**Fecal short-chain fatty acids and sugars in human infants compared with their mothers**

Stool from infants up to 12 months old was compared with stool from their own mothers, using targeted capillary electrophoresis-mass spectrometry in negative ion mode. The infant gut microbiota is still becoming established and is shaped by a milk-based diet, whereas adult microbiota ferments fibre and protein into short-chain and branched-chain fatty acids.

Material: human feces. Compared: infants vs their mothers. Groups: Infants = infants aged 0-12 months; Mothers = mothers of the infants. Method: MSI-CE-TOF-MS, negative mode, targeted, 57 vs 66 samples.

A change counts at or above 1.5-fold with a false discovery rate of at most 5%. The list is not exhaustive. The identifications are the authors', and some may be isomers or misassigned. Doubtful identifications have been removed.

Of 6 compounds compared, 1 was higher and 3 lower in “Infants” than in “Mothers”.

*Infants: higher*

| name | fold | replicates agreeing |
| --- | --- | --- |
| Hexose (tentative) | 7.1× | 54/57 |

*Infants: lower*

| metabolite | fold | replicates agreeing |
| --- | --- | --- |
| Valeric acid or Isovaleric acid | 8.6× | 51/57 |
| Butyric acid or Isobutyric acid | 4.9× | 50/57 |
| Caproic acid | 4.7× | 51/57 |

Infant stool carries more free hexose and less butyrate, caproate and five-carbon acids, fitting a less mature community with fewer fermenting anaerobes and more unfermented sugar. The five-carbon signal combines straight-chain valerate and branched isovalerate, and butyrate is not separated from isobutyrate. Diet differs greatly between the groups, so age and diet effects cannot be separated.